Met-Trp

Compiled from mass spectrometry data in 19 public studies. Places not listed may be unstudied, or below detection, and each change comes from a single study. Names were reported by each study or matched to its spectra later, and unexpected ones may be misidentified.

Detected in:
- liver (Eleutheronema tetradactylum) | 2 studies
- intestinal contents (Acrossocheilus fasciatus) | 1 study
- intestine (Ctenopharyngodon idella) | 1 study
- intestine (Eleutheronema tetradactylum) | 1 study
- cecal contents (Gallus gallus) | 1 study
- HK-2 cells (Homo sapiens) | 1 study
- AGS cells (Homo sapiens) | 1 study
- tumor-associated macrophages (Mus musculus) | 1 study
- intestine (Mus musculus) | 1 study
- feces (Mus musculus) | 1 study
- leaf (Piper sarmentosum) | 1 study
- flower (Piper sarmentosum) | 1 study
- fruit (Piper sarmentosum) | 1 study
- stem (Piper sarmentosum) | 1 study
- colon (Rattus norvegicus) | 1 study
- intestinal contents (Siniperca chuatsi) | 1 study
- fermented vegetable (microbial community with Brassica napus with Allium chrysanthum) | 1 study

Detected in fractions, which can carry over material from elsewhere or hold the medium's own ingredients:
- cell suspension culture, soluble fraction (Arabidopsis thaliana) | 1 study
- cultured cells, culture medium (Enterococcus faecium) | 1 study
- cultured cells, culture medium (Rhizopus microsporus) | 1 study

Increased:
- fermentation day 5 vs day 0 [Huang Suan fermented vegetable made from young rapeseed pods and Allium chrysanthum]: 5.9× (n=3)
- fermentation day 10 vs day 0 [Huang Suan fermented vegetable made from young rapeseed pods and Allium chrysanthum]: 6.5× (n=3)
- fermentation day 15 vs day 0 [Huang Suan fermented vegetable made from young rapeseed pods and Allium chrysanthum]: 6.8× (n=3)
- fermentation day 20 vs day 0 [Huang Suan fermented vegetable made from young rapeseed pods and Allium chrysanthum]: 6.3× (n=3)

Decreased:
- Sphingomonas paucimobilis-conditioned vs uninoculated LB medium [LB broth culture supernatant for Sphingomonas paucimobilis]: 12× (n=3)